## DIBOA

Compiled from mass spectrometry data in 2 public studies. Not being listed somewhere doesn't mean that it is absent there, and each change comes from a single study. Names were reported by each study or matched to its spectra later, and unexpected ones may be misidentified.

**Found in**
* leaf (Triticum aestivum) — 1 study
* leaf (Zea mays) — 1 study

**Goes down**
* leaves of Zea mays B73 seedlings | PEG-6000 osmotic stress (96 h) vs before treatment | 2.2-fold (n=3)
* leaves of Zea mays B73 seedlings | 48 h re-watering vs 96 h PEG-6000 osmotic stress | 1.9-fold (n=3)